Title: 3-Fucosyllactose

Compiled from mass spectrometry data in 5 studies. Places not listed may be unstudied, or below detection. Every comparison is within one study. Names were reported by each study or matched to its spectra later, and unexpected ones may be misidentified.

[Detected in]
breast milk (Homo sapiens); 2 studies
colostrum (Homo sapiens); 1 study
feces (Homo sapiens); 1 study
meconium (Homo sapiens); 1 study